**Dandelion (Taraxacum officinale) leaves versus fine roots in a grassland biodiversity experiment**

Dandelion (Taraxacum officinale) is a perennial composite with a taproot, and it produces latex containing sesquiterpene lactones and triterpenes. Leaves and fine roots were harvested at peak biomass from plots of the Jena Experiment, which differ in the number of sown plant species, and samples from all plots are combined. Untargeted reversed-phase LC-MS in positive mode was used, with putative compound names from fragmentation spectra.

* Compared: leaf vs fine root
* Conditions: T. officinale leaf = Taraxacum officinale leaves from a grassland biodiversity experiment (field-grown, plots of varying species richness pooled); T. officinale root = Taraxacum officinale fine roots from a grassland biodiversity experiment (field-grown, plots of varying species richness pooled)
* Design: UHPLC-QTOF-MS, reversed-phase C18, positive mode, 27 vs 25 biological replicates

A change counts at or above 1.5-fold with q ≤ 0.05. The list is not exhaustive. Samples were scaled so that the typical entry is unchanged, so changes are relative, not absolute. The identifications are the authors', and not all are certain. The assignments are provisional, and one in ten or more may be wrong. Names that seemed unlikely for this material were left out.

Of 54 compounds tested, 6 were higher and 2 lower in “T. officinale leaf” than in “T. officinale root”.

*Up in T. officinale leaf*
* Quercitrin | 67×, 27/27 agree
* Gallic acid | 6.5×, 26/26 agree
* Phenylacetic acid | 4.4×, 23/27 agree
* Stachydrine | 3.8×, 26/27 agree
* LPE 18:3 | 3.1×, 27/27 agree
* 3-O-Feruloylquinic acid | 1.6×, 23/27 agree

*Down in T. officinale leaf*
* Sinapic acid | 39×, 11/11 agree
* Glutamine | 4×, 27/27 agree

The flavonol glycoside quercitrin is strongly leaf-biased, and leaves also hold more gallic acid, phenylacetic acid and LPE 18:3. Fine roots contain far more sinapic acid, about 39-fold, and more glutamine.